Plasma lipids in late-stage alcohol-induced osteonecrosis of the femoral head versus healthy controls (negative ion mode)

Alcohol-induced osteonecrosis of the femoral head develops in long-term heavy drinkers when bone at the top of the femur loses its blood supply and dies. Stages III/IV mean that the femoral head has collapsed. Fasting EDTA plasma from patients and from healthy people seen at routine hospital check-ups was profiled by C30 reverse-phase LC-MS in negative ion mode.

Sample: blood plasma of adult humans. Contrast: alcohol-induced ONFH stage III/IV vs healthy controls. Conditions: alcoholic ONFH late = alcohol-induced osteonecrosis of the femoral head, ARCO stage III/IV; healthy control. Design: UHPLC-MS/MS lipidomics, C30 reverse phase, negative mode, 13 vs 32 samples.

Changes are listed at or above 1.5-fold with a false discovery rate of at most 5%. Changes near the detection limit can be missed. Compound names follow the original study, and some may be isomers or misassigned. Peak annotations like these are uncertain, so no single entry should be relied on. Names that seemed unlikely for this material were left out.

Of 80 compounds tested, 3 were higher and none lower in “alcoholic ONFH late” than in “healthy control”.

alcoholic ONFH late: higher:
name	fold change	consistent replicates
PC O-18:0_16:0	2x	13/13
Glycoursodeoxycholic acid	1.8x	13/13
Cer 18:1;O2/24:1	1.8x	12/13

The rises include an ether-linked phosphatidylcholine, the very-long-chain ceramide d18:1/24:1 and glycoursodeoxycholic acid, a glycine-conjugated bile acid. Heavy drinking itself alters liver and lipoprotein metabolism, so these differences cannot be attributed to the bone disease alone.